# PC O-38:4

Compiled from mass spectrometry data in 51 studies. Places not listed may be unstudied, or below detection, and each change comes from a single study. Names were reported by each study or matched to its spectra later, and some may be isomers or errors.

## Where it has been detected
- blood plasma (Homo sapiens) [7 studies]
- blood serum (Homo sapiens) [7 studies]
- heart (Mus musculus) [4 studies]
- blood plasma (Macaca mulatta with Plasmodium knowlesi) [2 studies]
- lung (Canis lupus familiaris) [1 study]
- lung (Canis lupus familiaris with Toxocara canis) [1 study]
- peripheral blood mononuclear cells (Homo sapiens) [1 study]
- Huh7 cells (Homo sapiens) [1 study]
- iPSC-derived neural cells (Homo sapiens) [1 study]
- iPSC-derived brain organoids (Homo sapiens) [1 study]
- heart left ventricle (Homo sapiens) [1 study]
- colorectal tumor (Homo sapiens) [1 study]
- neuroblastoma PDX-derived organoid cells (Homo sapiens) [1 study]
- DLD-1 cells (Homo sapiens) [1 study]
- HEK293 cells (Homo sapiens) [1 study]
- corpus callosum (Homo sapiens) [1 study]
- monocyte-derived macrophages (Homo sapiens with Mycobacterium tuberculosis) [1 study]
- blood plasma (Macaca fascicularis with Plasmodium knowlesi) [1 study]
- bone marrow plasma (Macaca fascicularis with Plasmodium knowlesi) [1 study]
- blood plasma (Macaca mulatta with Plasmodium coatneyi) [1 study]
- bone marrow plasma (Macaca mulatta with Plasmodium knowlesi) [1 study]
- liver (Mus musculus) [1 study]
- gastrocnemius muscle (Mus musculus) [1 study]
- spleen B cells (Mus musculus) [1 study]
- C2C12 cells (Mus musculus) [1 study]
- subcutaneous adipose tissue (Mus musculus) [1 study]
- renal proximal tubule cells (Mus musculus) [1 study]
- brain (Mus musculus) [1 study]
- CD8-positive T cells (Mus musculus) [1 study]
- liver (Mus musculus with Salmonella enterica) [1 study]
- brown adipose tissue (Mus musculus) [1 study]
- testis (Mus musculus) [1 study]
- cerebral cortex (Mus musculus) [1 study]
- alveolar macrophages (Mus musculus) [1 study]
- ovary (Mytilus edulis) [1 study]
- testis (Mytilus edulis) [1 study]
- blood plasma (Rattus norvegicus) [1 study]

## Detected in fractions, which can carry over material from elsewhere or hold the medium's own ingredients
- bone marrow, blood plasma (Macaca mulatta with Plasmodium knowlesi) [1 study]
- BV-2 cells, culture medium (Mus musculus) [1 study]

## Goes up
- 96 h after activation vs naive (0 h) [splenic CD8+ T cells from 8-week-old C57BL/6J mice, cultured in vitro]: 1.7× (n=3)
- nicotinamide riboside chow (8 weeks) vs control chow, Taz knockout [heart of mice]: 2.1× (n=6)

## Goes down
- high-MUFA diet vs low-fat diet, both under cold exposure with calorie restriction [interscapular brown adipose tissue of mice]: 2.2× (n=5)
- 24 h activation vs naive (0 h) [splenic CD8+ T cells from 8-week-old C57BL/6J mice, cultured in vitro]: 1.5× (n=3)